Uridylyl-(3'-5')-guanosine

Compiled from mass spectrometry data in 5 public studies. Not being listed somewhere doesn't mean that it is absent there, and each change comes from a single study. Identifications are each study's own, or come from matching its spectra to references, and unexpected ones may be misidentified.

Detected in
- feces (Homo sapiens)	1 study
- cecal contents (Mus musculus)	1 study
- liver (Mus musculus)	1 study
- feces (Mus musculus)	1 study
- cecal content (Rattus norvegicus)	1 study